# Ribose phosphate

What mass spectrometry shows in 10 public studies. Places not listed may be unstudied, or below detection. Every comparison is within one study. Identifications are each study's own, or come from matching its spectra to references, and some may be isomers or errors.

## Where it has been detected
cultured cells (Chlamydomonas reinhardtii) | 1 study
cultured cells (Escherichia coli) | 1 study
blood serum (Homo sapiens) | 1 study
SCC13 cells (Homo sapiens) | 1 study
ascending aorta (Homo sapiens) | 1 study
bone marrow-derived macrophages (Mus musculus) | 1 study
NRK-49F cells (Rattus norvegicus) | 1 study
cultured cells (Salmonella enterica) | 1 study
cultured cells (Schizosaccharomyces pombe) | 1 study
cultured cells (Sulfitobacter sp.) | 1 study

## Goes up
TGFβ1 (10 ng/mL, 24 h) vs vehicle, both with control siRNA, in rat NRK-49F kidney interstitial fibroblast cells: 2.9-fold (n=3)

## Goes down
thoracic aortic aneurysm vs non-diseased aorta, in surgically resected human ascending aorta tissue: 2.2-fold (n=21)